Negative-mode LC–MS metabolites of Salix songarica leaves from Shihezi

Leaves of Salix songarica, a willow native to Central Asia, were collected at Shihezi in Xinjiang, China, and flash-frozen. Methanol extracts were analysed by untargeted reversed-phase LC–MS in negative ionization mode, with compounds annotated by spectral library matching. Salicin and related salicinoids are characteristic phenolic glycosides of willows.

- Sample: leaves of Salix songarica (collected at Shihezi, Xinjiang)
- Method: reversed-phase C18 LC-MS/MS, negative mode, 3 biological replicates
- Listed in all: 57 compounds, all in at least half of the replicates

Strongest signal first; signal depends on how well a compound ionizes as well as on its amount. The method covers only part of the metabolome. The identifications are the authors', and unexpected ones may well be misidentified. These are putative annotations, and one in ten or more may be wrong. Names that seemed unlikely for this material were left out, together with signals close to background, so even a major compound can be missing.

| rank | name |
| --- | --- |
| 1 | Citric acid |
| 2 | Quinic acid |
| 3 | Malic acid |
| 4 | Catechin |
| 5 | Salicin |
| 6 | Succinic acid |
| 7 | Gluconic acid |
| 8 | Luteolin |
| 9 | LPG 16:0 |
| 10 | Procyanidin B1 |
| 11 | Glucose |
| 12 | 13-HOTrE |
| 13 | Threonic acid |
| 14 | Isoquercitrin |
| 15 | Salicylic acid 2-O-glucoside |
| 16 | cis-Aconitic acid |
| 17 | 2,4-Dihydroxybenzoic acid |
| 18 | Caffeic acid O-glucoside |
| 19 | 3-Dehydroshikimic acid |
| 20 | Ferulic acid O-hexoside |
| 21 | LPG 18:3 |
| 22 | Ribose |
| 23 | 2-Oxoglutaric acid |
| 24 | Pheophorbide A |
| 25 | LPI 18:2 |
| 26 | LPG 18:2 |
| 27 | 5-Dehydroshikimic acid or Shikimic acid |
| 28 | UDP-galactose |
| 29 | Fumaric acid |
| 30 | 1-O-Sinapoyl-beta-D-glucose |
| 31 | ADP |
| 32 | Sucrose |
| 33 | Procyanidin B2 |
| 34 | LPC 18:3 |
| 35 | LPA 18:2 |
| 36 | 2-Isopropylmalic acid |
| 37 | Gallic acid |
| 38 | Glutathione |
| 39 | Guanosine |
| 40 | Azelaic acid |
| 41 | LPC 18:2 |
| 42 | LPE 18:2 |
| 43 | Galacturonic acid |
| 44 | Tremulacin |
| 45 | Uridine |
| 46 | Tyrosine |
| 47 | Glutathione disulfide |
| 48 | Phenylalanine |
| 49 | UDP-N-acetylglucosamine |
| 50 | N-Acetylglutamic acid |
| 51 | Abscisic acid glucose ester |
| 52 | 12,13-DiHOME |
| 53 | Jasmonic acid |
| 54 | Leu-Ala |
| 55 | 9,10-DiHOME |
| 56 | Lauric acid |
| 57 | LPE 18:1 |

Citric, quinic and malic acids dominate, with catechin and the salicinoid salicin next in line. Pheophorbide A, a chlorophyll breakdown product, and lysophosphatidylglycerols such as LPG 16:0 and LPG 18:3, which derive from chloroplast membrane lipids, fit a photosynthetic tissue. The related salicinoid tremulacin is also detected.